Title: PC 36:4

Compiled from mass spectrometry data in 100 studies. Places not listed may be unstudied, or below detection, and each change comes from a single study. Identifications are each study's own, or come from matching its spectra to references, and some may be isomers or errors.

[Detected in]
• blood serum (Homo sapiens) | 12 studies
• blood plasma (Homo sapiens) | 10 studies
• liver (Mus musculus) | 5 studies
• heart (Mus musculus) | 5 studies
• blood serum (Mus musculus) | 4 studies
• blood plasma (Macaca mulatta with Plasmodium knowlesi) | 2 studies
• blood plasma (Mus musculus) | 2 studies
• colon contents (Mus musculus) | 2 studies
• skin (Anas platyrhynchos) | 1 study
• whole body (Anopheles coluzzii with Plasmodium falciparum) | 1 study
• embryo (Anopheles gambiae) | 1 study
• seed (Arabidopsis thaliana) | 1 study
• root (Arabidopsis thaliana) | 1 study
• shoot (Arabidopsis thaliana) | 1 study
• seedling (Arabidopsis thaliana) | 1 study
• wing (Bombyx mori) | 1 study
• milk (Bos grunniens) | 1 study
• milk (Bos taurus) | 1 study
• milk (Bubalus bubalis) | 1 study
• young adult (Caenorhabditis elegans) | 1 study
• adult (Caenorhabditis elegans) | 1 study
• milk (Camelus bactrianus) | 1 study
• blood serum (Canis lupus familiaris) | 1 study
• liver (Canis lupus familiaris) | 1 study
• lung (Canis lupus familiaris) | 1 study
• lung (Canis lupus familiaris with Toxocara canis) | 1 study
• milk (Capra hircus) | 1 study
• seed (Chenopodium album) | 1 study
• seed (Chenopodium formosanum) | 1 study
• seed (Chenopodium quinoa) | 1 study
• whole adult fly (Drosophila melanogaster) | 1 study
• milk (Equus asinus) | 1 study
• milk (Equus caballus) | 1 study
• peripheral blood mononuclear cells (Homo sapiens) | 1 study
• blood (Homo sapiens) | 1 study
• foreskin fibroblasts (Homo sapiens) | 1 study
• Huh7 cells (Homo sapiens) | 1 study
• iPSC-derived neural cells (Homo sapiens) | 1 study
• skeletal muscle (Homo sapiens) | 1 study
• heart left ventricle (Homo sapiens) | 1 study
• neuroblastoma PDX-derived organoid cells (Homo sapiens) | 1 study
• urine (Homo sapiens) | 1 study
• kidney (Homo sapiens) | 1 study
• breast milk (Homo sapiens) | 1 study
• colorectal cancer organoids (Homo sapiens) | 1 study
• HEK293 cells (Homo sapiens) | 1 study
• blood plasma (Homo sapiens with Plasmodium falciparum) | 1 study
• milk (Homo sapiens) | 1 study
• OVCAR-8 cells (Homo sapiens) | 1 study
• 786-O cells (Homo sapiens) | 1 study
• corpus callosum (Homo sapiens) | 1 study
• promastigotes (Leishmania donovani) | 1 study
• colon (Macaca fascicularis) | 1 study
• blood plasma (Macaca fascicularis with Plasmodium knowlesi) | 1 study
• bone marrow plasma (Macaca fascicularis with Plasmodium knowlesi) | 1 study
• blood plasma (Macaca mulatta with Plasmodium coatneyi) | 1 study
• bone marrow plasma (Macaca mulatta with Plasmodium knowlesi) | 1 study
• hepatopancreas (Macrobrachium rosenbergii) | 1 study
• testis (Mus musculus) | 1 study
• gastrocnemius muscle (Mus musculus) | 1 study
• tear fluid (Mus musculus) | 1 study
• colorectal tumor (Mus musculus) | 1 study
• colon contents (Mus musculus with Toxoplasma gondii) | 1 study
• brain (Mus musculus) | 1 study
• inner ear (Mus musculus) | 1 study
• CD8-positive T cells (Mus musculus) | 1 study
• brown adipose tissue (Mus musculus) | 1 study
• trigeminal nerve (Mus musculus) | 1 study
• cerebral cortex (Mus musculus) | 1 study
• colon contents (Mus musculus with Trichinella spiralis) | 1 study
• alveolar macrophages (Mus musculus) | 1 study
• ovary (Mytilus edulis) | 1 study
• testis (Mytilus edulis) | 1 study
• longissimus dorsi muscle (Ovis aries) | 1 study
• milk (Ovis aries) | 1 study
• blood plasma (Rattus norvegicus) | 1 study
• liver (Rattus norvegicus) | 1 study
• leaf (Solanum lycopersicum) | 1 study
• blood serum (Sus scrofa) | 1 study
• biceps femoris muscle (Sus scrofa) | 1 study
• milk (Sus scrofa) | 1 study
• leaf (Zea mays) | 1 study

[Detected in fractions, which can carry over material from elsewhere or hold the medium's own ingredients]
• liver, microsomes (Gadus morhua) | 1 study
• blood plasma, very-low-density lipoproteins (Homo sapiens) | 1 study
• bone marrow, blood plasma (Macaca mulatta with Plasmodium knowlesi) | 1 study
• BV-2 cells, culture medium (Mus musculus) | 1 study
• hepatocytes, lipid droplets (Mus musculus) | 1 study
• SK-N-SH cells, virions (Tick-borne encephalitis virus with Homo sapiens) | 1 study

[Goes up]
• acute Toxoplasma gondii ME49 infection (day 10) vs PBS-gavaged uninfected — colonic contents of female C57BL/6J mice — 2.7-fold (n=6)
• Faecalibacterium prausnitzii plus Peptostreptococcus stomatis vs no bacterial intervention — colorectal tumours of AOM/DSS-treated female C57BL/6J mice — 6.7-fold (n=3)
• 36-38 h vs 4-6 h after laying, dsGFP control embryos — embryos laid by blood-fed Anopheles gambiae females — 1.6-fold (n=3)

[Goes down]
• 24 h activation vs naive (0 h) — splenic CD8+ T cells from 8-week-old C57BL/6J mice, cultured in vitro — 1.8-fold (n=3)
• hepatocyte PGC-1α4 overexpression vs Alb-Cre control, females on MASLD diet — liver of female mice fed a high-fat, high-fructose, cholesterol-rich diet — 1.8-fold (n=10)
• hepatocyte PGC-1α4 overexpression vs Alb-Cre control, males on MASLD diet — liver of male mice fed a high-fat, high-fructose, cholesterol-rich diet — 1.6-fold (n=11)

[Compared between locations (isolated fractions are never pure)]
• ovary vs testis — Mytilus edulis — 2-fold lower (n=43)